# Metabolites in plasma of control rats, HILIC negative-ion mode

Blood plasma was taken from rats given a solvent injection. They are the controls in a study of monocrotaline-induced pulmonary arterial hypertension and gut microbiota. Plasma extracts were separated by hydrophilic interaction chromatography and detected by high-resolution mass spectrometry in negative-ion mode, which favours acids, anionic lipids and sulfated compounds.

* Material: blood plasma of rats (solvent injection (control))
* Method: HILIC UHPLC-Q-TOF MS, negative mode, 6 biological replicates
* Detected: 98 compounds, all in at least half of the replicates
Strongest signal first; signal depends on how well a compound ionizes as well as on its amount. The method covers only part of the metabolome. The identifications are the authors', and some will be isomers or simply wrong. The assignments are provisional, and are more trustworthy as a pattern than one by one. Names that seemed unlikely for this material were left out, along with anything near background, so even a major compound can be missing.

Linoleic acid; Taurine; PI 38:4; Indoxyl sulfate; Palmitic acid; Lactic acid; Citric acid; Cholesterol sulfate; Pyruvic acid; Arachidonic acid; Indole-3-propionic acid; Leucine; Docosahexaenoic acid; PI 36:2; PI 36:4; Phenylalanine; PE 18:0_18:2; PI 34:2; Palmitoleic acid; Uric acid.
Glutamine; Tryptophan; Hippuric acid; 3-Methyl-2-oxobutanoic acid; Threonine; Stearic acid; Oleic acid; cis-Aconitic acid; LPE 18:2; Pantothenic acid; PI 38:5; Proline; FA 24:1; Threonic acid; Taurocholic acid; PI 40:6; 1,5-Anhydroglucitol; PE P-16:0/22:6; 3-Hydroxybutyric acid; PE P-18:0/22:6.
Malic acid; Taurochenodeoxycholic acid; Phenyllactic acid; PS 18:0_20:4; 13-HODE; FA 20:2; 3-Hydroxydecanoic acid; 2-Hydroxybutyric acid; Glutamic acid; alpha-Tocopherol; Pseudouridine; Deoxycholic acid; Serine; myo-Inositol; Uracil; Myristic acid; Pyridoxal; Corticosterone; PE 16:0_20:4; Hydroxyisocaproic acid.
PE 16:0_18:2; 3-Hydroxy-3-methylglutaric acid; 12,13-DiHOME; 9,10-EpOME; FA 22:5; FA 20:1; LPC O-16:0; Lignoceric acid; Asparagine; Cer 18:1;O2/24:1; Adrenic acid; 12-HETE; Glyceric acid; PE 18:0_18:1; Cer 18:1;O2/16:0; Glycerophosphoethanolamine; SM 42:2;O2; Cytidine; LPC 18:2; 2-Oxoadipic acid.
N-Acetylaspartic acid; Isovalerylglycine; Glycerophosphoric acid; Adenine; Orotic acid; Methylmalonic acid; SM 40:1;O2; Indole-3-carboxylic acid; Phenyl glucuronide; 2-Hydroxyglutaric acid; N1-Methyl-2-pyridone-5-carboxamide; N-Glycolylneuraminic acid; Carnitine; PE 16:0_18:1; Xanthosine; Isobutyrylglycine; Glutathione; Urocanic acid.

Free fatty acids such as linoleic, palmitic and arachidonic acid rank high, along with taurine, lactate, citrate and phosphatidylinositol species. Several gut-microbial products are prominent, including indoxyl sulfate, indole-3-propionic acid and hippuric acid. Intensities depend on how well each compound ionizes as well as on how much is present.